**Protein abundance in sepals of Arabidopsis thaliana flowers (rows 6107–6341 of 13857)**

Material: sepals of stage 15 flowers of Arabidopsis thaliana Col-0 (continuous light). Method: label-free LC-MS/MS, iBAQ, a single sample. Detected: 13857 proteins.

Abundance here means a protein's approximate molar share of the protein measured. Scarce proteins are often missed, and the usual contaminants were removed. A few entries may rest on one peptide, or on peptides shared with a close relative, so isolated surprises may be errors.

rank	symbol	protein	share (ppm)
6107	GH3.6	Indole-3-acetic acid-amido synthetase GH3.6	8.5
6108	STR8	Rhodanese-like domain-containing protein 8, chloroplastic	8.5
6109	VAD1	Protein VASCULAR ASSOCIATED DEATH 1, chloroplastic	8.5
6110	At2g20390	Cytochrome oxidase complex assembly protein	8.5
6111	BGAL3	Beta-galactosidase 3	8.5
6112	CCR4-3	Carbon catabolite repressor protein 4 homolog 3	8.5
6113	WAK1	Wall-associated receptor kinase 1	8.5
6114	UBP2	Ubiquitin carboxyl-terminal hydrolase 2	8.5
6115	PME1	Pectinesterase 1	8.5
6116	At5g35200	Putative clathrin assembly protein At5g35200	8.5
6117	TRM82		8.5
6118	QS	Quinolinate synthase, chloroplastic	8.4
6119	THO3	THO complex subunit 3	8.4
6120	CAR1	Protein C2-DOMAIN ABA-RELATED 1	8.4
6121	TFIIB1	Transcription initiation factor IIB-1	8.4
6122	AT4G00800		8.4
6123	At4g33490	Eukaryotic aspartyl protease family protein	8.4
6124	At1g53120	RNA-binding S4 domain-containing protein	8.4
6125	XTH19	Xyloglucan endotransglucosylase/hydrolase protein 19	8.4
6126	CSLC6	Probable xyloglucan glycosyltransferase 6	8.4
6127	CHX20	Cation/H(+) antiporter 20	8.4
6128	PAD2	Proteasome subunit alpha type-7-B	8.4
6129	MBD1	Methyl-CpG-binding domain-containing protein 1	8.4
6130	DELTA-ADR	AP-3 complex subunit delta	8.4
6131	ENDO5	Endonuclease 5	8.4
6132	CYP706A6		8.4
6133	PAT13	Probable protein S-acyltransferase 13	8.4
6134	At4g31210	DNA topoisomerase	8.4
6135	At1g12850	At1g12850/F13K23_8	8.4
6136	At4g37320	Uncharacterized protein	8.4
6137	ACA9	Calcium-transporting ATPase 9, plasma membrane-type	8.4
6138	At1g60690	Probable aldo-keto reductase 3	8.4
6139	PUB41	U-box domain-containing protein 41	8.4
6140	NHD1	Sodium/proton antiporter 1	8.4
6141	At1g29030	Apoptosis inhibitory protein 5 (API5)	8.4
6142	INH3	Protein phosphatase 1 regulatory subunit INH3	8.4
6143	AT4G169907		8.4
6144	At5g44410	Berberine bridge enzyme-like 27	8.4
6145	At5g20870	glucan endo-1,3-beta-D-glucosidase	8.4
6146	PHF1	SEC12-like protein 1	8.4
6147	VAMP722	Vesicle-associated membrane protein 722	8.4
6148	OBAP1B	Oil body-associated protein 1B	8.4
6149	At3g51100	Altered inheritance of mitochondria protein	8.4
6150	MHX	Magnesium/proton exchanger	8.4
6151	PCMP-H66	Pentatricopeptide repeat-containing protein At2g15690, mitochondrial	8.4
6152	PRT1	E3 ubiquitin-protein ligase PRT1	8.4
6153	At1g26520	CobW C-terminal domain-containing protein	8.3
6154	At5g53310	(thale cress) hypothetical protein	8.3
6155	HVA22F	HVA22-like protein f	8.3
6156	KEG	E3 ubiquitin-protein ligase KEG	8.3
6157	CAT9	Cationic amino acid transporter 9, chloroplastic	8.3
6158	MCTP9	Multiple C2 domain and transmembrane region protein 9	8.3
6159	URT1	UTP:RNA uridylyltransferase 1	8.3
6160	IYO	Transcriptional elongation regulator MINIYO	8.3
6161	GGT2	Glutathione hydrolase 2	8.3
6162	ASK1	Shaggy-related protein kinase alpha	8.3
6163	At3g48410	Alpha/beta-Hydrolases superfamily protein	8.3
6164	GRIK1	Serine/threonine-protein kinase GRIK1	8.3
6165	UGT71B2	UDP-glycosyltransferase 71B2	8.3
6166	At2g18990	Thioredoxin domain-containing protein 9 homolog	8.3
6167	At1g07830	Large ribosomal subunit protein uL29m	8.3
6168	PUB43	U-box domain-containing protein 43	8.3
6169	At1g10380	non-specific serine/threonine protein kinase	8.3
6170	ERV1	FAD-linked sulfhydryl oxidase ERV1	8.3
6171	At5g13810	(thale cress) hypothetical protein	8.3
6172	AP3M	AP-3 complex subunit mu	8.3
6173	At3g53100	GDSL esterase/lipase At3g53100	8.3
6174	At3g24315	Sec20 C-terminal domain-containing protein	8.3
6175	At4g33080	non-specific serine/threonine protein kinase	8.3
6176	At2g04940	Phospholipid scramblase	8.3
6177	At2g35900	Mal d 1-associated protein	8.2
6178	MDH3	Malate dehydrogenase 3, cytoplasmic	8.2
6179	LIGB	Extradiol ring-cleavage dioxygenase	8.2
6180	BSH	Chromatin structure-remodeling complex protein BSH	8.2
6181	PTAC2	Pentatricopeptide repeat-containing protein At1g74850, chloroplastic	8.2
6182	SRF7	Protein STRUBBELIG-RECEPTOR FAMILY 7	8.2
6183	At2g16790	Gluconokinase	8.2
6184	CRRSP26	Cysteine-rich repeat secretory protein 26	8.2
6185	At1g47970	At1g47970	8.2
6186	At1g47640	BOS complex subunit TMEM147	8.2
6187	SWI3A	SWI/SNF complex subunit SWI3A	8.2
6188	At3g17130	Plant invertase/pectin methylesterase inhibitor superfamily protein	8.2
6189	SUGTL4	Sugar transporter ERD6-like 1	8.2
6190	LACS3	Long chain acyl-CoA synthetase 3	8.2
6191	ML2	Protein MEI2-like 2	8.2
6192	At2g30710	Expressed protein	8.2
6193	CBSDUF3	DUF21 domain-containing protein At2g14520	8.2
6194	At3g47610	(thale cress) hypothetical protein	8.2
6195	At1g31410	Uncharacterized protein At1g31410	8.1
6196	At5g07860	HXXXD-type acyl-transferase family protein	8.1
6197	AGD14	Probable ADP-ribosylation factor GTPase-activating protein AGD14	8.1
6198	STIPL1	Septin and tuftelin-interacting protein 1 homolog 1	8.1
6199	At5g67610	Transmembrane protein (DUF2215)	8.1
6200	At4g15930	Dynein light chain	8.1
6201	PDLP8	Plasmodesmata-located protein 8	8.1
6202	At5g09300	2-oxoisovalerate dehydrogenase subunit alpha 2, mitochondrial	8.1
6203	NET1C	Protein NETWORKED 1C	8.1
6204	At1g35190	Fe2OG dioxygenase domain-containing protein	8.1
6205	CPLS1	ATP-dependent Clp protease adapter protein CLPS1, chloroplastic	8.1
6206	PILS5	Protein PIN-LIKES 5	8.1
6207	PCO4	Plant cysteine oxidase 4	8.1
6208	CRR42	Protein CHLORORESPIRATORY REDUCTION 42, chloroplastic	8.1
6209	FLA4	Fasciclin-like arabinogalactan protein 4	8.1
6210	UBP24	Ubiquitin carboxyl-terminal hydrolase 24	8.1
6211	KU70	ATP-dependent DNA helicase 2 subunit KU70	8.1
6212	IQD2	Protein IQ-DOMAIN 2	8.1
6213	CLC-G	Putative chloride channel-like protein CLC-g	8.1
6214	At5g38840	FHA domain-containing protein	8.1
6215	AT4G02720		8.1
6216	At1g04990	Zinc finger CCCH domain-containing protein 3	8.1
6217	PUB44	U-box domain-containing protein 44	8.1
6218	STKL1	Transcription factor STKL1	8
6219	UBC28	Ubiquitin-conjugating enzyme E2 28	8
6220	RTM1	Protein RESTRICTED TEV MOVEMENT 1	8
6221	RPN2B	26S proteasome non-ATPase regulatory subunit 1 homolog B	8
6222	At2g29370	Tropinone reductase homolog At2g29370	8
6223	At2g12400	Uncharacterized protein At2g12400	8
6224	SIA2	Sialyltransferase-like protein 2	8
6225	At2g43320	(thale cress) hypothetical protein	8
6226	CENH3	Histone H3-like centromeric protein CENH3	8
6227	XXT1	Xyloglucan 6-xylosyltransferase 1	8
6228	At2g35800	EF-hand domain-containing protein	8
6229	At2g46900	AT2G46900 protein	8
6230	MFDR	NADPH:adrenodoxin oxidoreductase, mitochondrial	8
6231	OR	Protein ORANGE, chloroplastic	8
6232	At5g20130	(thale cress) hypothetical protein	8
6233	ZW10	Centromere/kinetochore protein zw10 homolog	8
6234	HSP70-8	Heat shock 70 kDa protein 8	8
6235	At1g09910	rhamnogalacturonan endolyase	8
6236	MKK3	Mitogen-activated protein kinase kinase 3	8
6237	GCL1	LanC-like protein GCL1	8
6238	rpoC1	DNA-directed RNA polymerase subunit beta'	8
6239	RPS9C	Small ribosomal subunit protein uS4y	8
6240	At1g80890	(thale cress) hypothetical protein	8
6241	PKL	CHD3-type chromatin-remodeling factor PICKLE	8
6242	BAG1	BAG family molecular chaperone regulator 8, chloroplastic	8
6243	At3g07790	(thale cress) hypothetical protein	8
6244	FUT12	Putative fucosyltransferase-like protein	8
6245	GDPDL7	Glycerophosphodiester phosphodiesterase GDPDL7	7.9
6246	AT3G12915		7.9
6247	UGD1	UDP-glucose 6-dehydrogenase 1	7.9
6248	At3g16565	Threonyl and alanyl tRNA synthetase second additional domain-containing protein	7.9
6249	At3g10210	(thale cress) hypothetical protein	7.9
6250	At5g48840	Pantoate--beta-alanine ligase	7.9
6251	AT3G06670		7.9
6252	AAAS	Aladin	7.9
6253	RRP41L	Exosome complex component RRP41-like	7.9
6254	PAP20	Probable purple acid phosphatase 20	7.9
6255	At3g08860	Alanine--glyoxylate aminotransferase 2 homolog 3, mitochondrial	7.9
6256	At2g02160	Zinc finger CCCH domain-containing protein 17	7.9
6257	SK1	Shikimate kinase 1, chloroplastic	7.9
6258	CCZ1B	Vacuolar fusion protein CCZ1 homolog B	7.9
6259	BBR	E3 ubiquitin ligase BIG BROTHER-related	7.9
6260	At3g03560	Uncharacterized protein	7.9
6261	TGD1	Protein TRIGALACTOSYLDIACYLGLYCEROL 1, chloroplastic	7.9
6262	ARID3	AT-rich interactive domain-containing protein 3	7.9
6263	At4g31460	Large ribosomal subunit protein bL28m	7.9
6264	LCB2a	Long chain base biosynthesis protein 2a	7.9
6265	At4g17270	Putative MO25-like protein At4g17270	7.9
6266	At4g40050	Signal transducer, putative (DUF3550/UPF0682)	7.9
6267	EXPB5	Expansin-B5	7.9
6268	UBP10	Ubiquitin carboxyl-terminal hydrolase 10	7.9
6269	At1g27150	T7N9.21	7.9
6270	RPL13AC	Large ribosomal subunit protein uL13x	7.9
6271	ARP9	Actin-related protein 9	7.9
6272	RER6	Protein RETICULATA-RELATED 6, chloroplastic	7.9
6273	ATI1	ATG8-interacting protein 1	7.9
6274	At1g06050	Protein ENHANCED DISEASE RESISTANCE 2 C-terminal domain-containing protein	7.9
6275	MRL1	Pentatricopeptide repeat-containing protein MRL1, chloroplastic	7.8
6276	NFYA7	Nuclear transcription factor Y subunit A-7	7.8
6277	At3g54970	D-aminoacid aminotransferase-like PLP-dependent enzymes superfamily protein	7.8
6278	At3g04500	(thale cress) hypothetical protein	7.8
6279	BHLH80	Transcription factor bHLH80	7.8
6280	AHASS2	Acetolactate synthase small subunit 2, chloroplastic	7.8
6281	EER5	Enhanced ethylene response protein 5	7.8
6282	SSP5		7.8
6283	NUP54	Nuclear pore complex protein NUP54	7.8
6284	MSRB5	Peptide methionine sulfoxide reductase B5	7.8
6285	UBA1A	UBP1-associated proteins 1A	7.8
6286	SYP43	Syntaxin-43	7.8
6287	APRF1	Protein ANTHESIS POMOTING FACTOR 1	7.8
6288	MYB21	Transcription factor MYB21	7.8
6289	CRR7	Protein CHLORORESPIRATORY REDUCTION 7, chloroplastic	7.8
6290	At3g24360	3-hydroxyisobutyryl-CoA hydrolase-like protein 4, mitochondrial	7.8
6291	YLMG1-1	YlmG homolog protein 1-1, chloroplastic	7.8
6292	At3g56120	tRNA (guanine(37)-N(1))-methyltransferase 1	7.8
6293	PTAC3		7.8
6294	At1g54610	Probable serine/threonine-protein kinase At1g54610	7.8
6295	MRF2	MA3 DOMAIN-CONTAINING TRANSLATION REGULATORY FACTOR 2	7.8
6296	VPS36	Vacuolar protein sorting-associated protein 36	7.8
6297	SRF6	Protein STRUBBELIG-RECEPTOR FAMILY 6	7.8
6298	At4g06599	Ubiquitin-like domain-containing CTD phosphatase	7.8
6299	GRF11	14-3-3-like protein GF14 omicron	7.8
6300	PAM71	Protein PAM71, chloroplastic	7.8
6301	At1g30170	(thale cress) hypothetical protein	7.8
6302	GCS1	Mannosyl-oligosaccharide glucosidase GCS1	7.8
6303	At3g15800	glucan endo-1,3-beta-D-glucosidase	7.8
6304	At5g55670	(thale cress) hypothetical protein	7.8
6305	PGPP1	Phosphatidylglycerophosphate phosphatase 1, chloroplastic/mitochondrial	7.7
6306	SRK2B	Serine/threonine-protein kinase SRK2B	7.7
6307	TOM2AH3	Tetraspanin-19	7.7
6308	AT1G79070		7.7
6309	ENODL18	Early nodulin-like protein 18	7.7
6310	At4g31170	non-specific serine/threonine protein kinase	7.7
6311	RRP4	Exosome complex component RRP4 homolog	7.7
6312	At5g16210	AT5g16210/T21H19_130	7.7
6313	CALS5	Callose synthase 5	7.7
6314	GH3.10	Indole-3-acetic acid-amido synthetase GH3.10	7.7
6315	At1g07210	Small ribosomal subunit protein bS18c	7.7
6316	At5g66470	GTPase ERA-like, chloroplastic	7.7
6317	At1g22410	Phospho-2-dehydro-3-deoxyheptonate aldolase	7.7
6318	RFC5	Replication factor C subunit 5	7.7
6319	At2g30105	LRR repeats and ubiquitin-like domain-containing protein At2g30105	7.7
6320	PP2CA	Protein phosphatase 2C 37	7.7
6321	XPT	Xylulose 5-phosphate/phosphate translocator, chloroplastic	7.7
6322	SCPL40	Serine carboxypeptidase-like 40	7.7
6323	At5g64790	glucan endo-1,3-beta-D-glucosidase	7.7
6324	At3g54130	Ataxin-3 homolog	7.7
6325	GMT1	Glycosylinositol phosphorylceramide mannosyl transferase 1	7.7
6326	RPP13L4	Disease resistance RPP13-like protein 4	7.7
6327	At5g35680	Eukaryotic translation initiation factor 4C	7.7
6328	OEP24A	Outer envelope pore protein 24A, chloroplastic	7.7
6329	At3g53065	SUEL-type lectin domain-containing protein	7.7
6330	At1g11440	At1g11440	7.7
6331	RPA2B	Replication protein A 32 kDa subunit B	7.7
6332	EX1	Protein EXECUTER 1, chloroplastic	7.7
6333	PAPS1	Nuclear poly(A) polymerase 1	7.7
6334	AT4G14000		7.7
6335	At4g27900	CCT motif family protein	7.6
6336	ELP4	Elongator complex protein 4	7.6
6337	At1g28510	(thale cress) hypothetical protein	7.6
6338	UPS2	Ureide permease 2	7.6
6339	At5g37540	Peptidase A1 domain-containing protein	7.6
6340	RPP8L4	Probable disease resistance RPP8-like protein 4	7.6
6341	At4g39955	Alpha/beta-Hydrolases superfamily protein	7.6